**Arabidopsis thaliana med16 mutant versus wild-type Col-0 leaves 72 hours after Pseudomonas syringae infection (LC-MS negative mode)**

Wild-type Col-0 and med16 (sfr6-2) Arabidopsis plants were both leaf-infiltrated with Pseudomonas syringae pv. tomato DC3000 and sampled after three days. MED16 is a tail-module subunit of Mediator that contributes to salicylate- and jasmonate-dependent defence gene expression, and med16 plants are more susceptible to this pathogen. Metabolites were measured by reverse-phase LC-MS in negative ion mode.

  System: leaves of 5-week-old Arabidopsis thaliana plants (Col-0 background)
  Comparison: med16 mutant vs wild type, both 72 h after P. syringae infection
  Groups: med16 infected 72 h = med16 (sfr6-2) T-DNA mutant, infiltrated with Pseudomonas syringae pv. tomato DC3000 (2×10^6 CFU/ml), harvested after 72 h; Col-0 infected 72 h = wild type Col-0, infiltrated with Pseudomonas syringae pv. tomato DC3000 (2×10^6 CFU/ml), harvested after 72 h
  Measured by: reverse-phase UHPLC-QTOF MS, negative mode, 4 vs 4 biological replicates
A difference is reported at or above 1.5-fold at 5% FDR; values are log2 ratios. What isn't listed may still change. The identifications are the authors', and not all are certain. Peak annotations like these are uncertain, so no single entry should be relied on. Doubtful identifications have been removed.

Of 33 compounds tested, 7 were higher and 7 lower in “med16 infected 72 h” than in “Col-0 infected 72 h”.

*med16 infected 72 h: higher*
compound	log2_fold_change
Jasmonic acid	+2.5
Salicylic acid	+1.5
Glucobrassicin	+1.2
Glutaric acid	+1.0
Inosine	+0.9
Pantothenic acid	+0.6
Ketoleucine	+0.6

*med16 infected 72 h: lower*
metabolite	log2_fold_change
Malic acid	-1.3
Aspartic acid	-1.1
Citric acid	-1.1
Gluconic acid	-0.9
Astragalin	-0.9
Glyceric acid	-0.7
Succinic acid	-0.7

Jasmonic acid and salicylic acid are higher in the infected mutant, whereas the tricarboxylic acid cycle intermediates malate, citrate and succinate are lower. The difference appears mainly after infection and not in mock-treated plants, so it may partly reflect the greater bacterial load in this susceptible line.